Metabolites detected in fasting serum of adults without diabetic kidney disease (positive-mode LC-MS)

Fasting morning serum was taken from adult participants without diabetic kidney disease. They were recruited in a study of patients with type 2 diabetes, and it is not specified whether these controls are healthy people or diabetics with normal kidney function. The serum was profiled by untargeted reverse-phase LC-MS in positive ion mode, which favours choline-containing lipids, acylcarnitines and amino acids.

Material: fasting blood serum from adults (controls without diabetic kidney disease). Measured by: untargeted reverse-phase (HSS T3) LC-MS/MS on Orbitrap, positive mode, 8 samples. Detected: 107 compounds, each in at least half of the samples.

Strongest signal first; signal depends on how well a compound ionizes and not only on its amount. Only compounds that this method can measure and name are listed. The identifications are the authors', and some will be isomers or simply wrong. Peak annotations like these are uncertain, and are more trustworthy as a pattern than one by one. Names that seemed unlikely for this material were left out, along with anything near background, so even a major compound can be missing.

* LPC 16:0
* LPC 18:2
* LPC 18:0
* LPC 20:4
* Hypoxanthine
* Phenylalanine
* PC 18:0_18:2
* CAR 2:0
* PC 16:0_18:1
* Carnitine
* LPC 20:3
* LPC 22:6
* LPC 16:1
* LPC O-16:0
* Tryptophan
* CAR 18:2
* LPC 17:0
* LPC 18:1
* PC 14:0_18:1
* LPC P-16:0
* PE 16:0_18:1
* LPC 14:0
* Creatinine
* PC 14:0_16:0
* PC 16:0_18:0
* PC 16:0_22:6
* PE 18:0_18:1
* Arginine
* PC 16:0_22:5
* Lysine
* CAR 10:0
* LPE 18:2
* PE 16:0_20:4
* PC 38:5
* PC 18:0_18:1
* Creatine
* Tyrosine
* CAR 10:1
* LPC 15:0
* Histidine
* Proline
* Glutamic acid
* LPC 22:5
* Caffeine
* Cer 18:1;O2/24:1
* Biliverdin IX alpha
* PC 18:0_20:4
* CAR 16:1
* CAR 18:0
* PE P-18:0_22:6
* MG 18:1
* CAR 12:0
* Theophylline
* Deoxycarnitine
* CAR 8:0
* CAR 3:0
* MG 16:0
* Ornithine
* N6,N6,N6-Trimethyllysine
* Methionine S-oxide
* CAR 14:0
* S1P
* CAR 5:0
* Theobromine
* Glycerophosphocholine
* Ala-Leu
* Xanthine
* Kynurenine
* Nicotinic acid
* CAR 6:0
* CAR 4:0
* ADMA
* Sphingosine
* 1-Methylhistidine
* Nicotinamide
* Methionine
* trans-4-Hydroxyproline
* Hippuric acid
* Cortisol
* Cholesterol
* Aspartic acid
* Phenylacetylglutamine
* N1-Methyl-4-pyridone-3-carboxamide
* Homoarginine
* gamma-Glu-Val
* Serine
* Indole-3-propionic acid
* Pro-Hyp
* gamma-Glu-Phe
* Uridine
* 3-Hydroxyanthranilic acid
* 1-Methylxanthine
* Cystine
* Indole-3-acetic acid
* gamma-Glu-Tyr
* Phe-Leu
* 3-Methylxanthine
* gamma-Glu-Leu
* Leu-Leu
* 1-Methyladenosine
* 4-Guanidinobutanoic acid
* Riboflavin
* Pyridoxal
* N-Acetylarginine
* CAR 4:0;OH
* N2,N2-Dimethylguanosine
* 1,7-Dimethyluric acid

Lysophosphatidylcholines dominate the strongest signals, led by LPC 16:0 and LPC 18:2. Acylcarnitines are present across a wide range of chain lengths, from free carnitine and acetylcarnitine up to long-chain species such as CAR 18:0. Caffeine, theophylline and theobromine reflect coffee, tea or cocoa intake.